8-Methoxykynurenic acid

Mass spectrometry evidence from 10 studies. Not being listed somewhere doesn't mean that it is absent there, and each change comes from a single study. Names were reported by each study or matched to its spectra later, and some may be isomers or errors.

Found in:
  blood plasma (Homo sapiens) | 7 studies
  blood serum (Homo sapiens) | 2 studies
  urine (Homo sapiens) | 1 study
  feces (Homo sapiens) | 1 study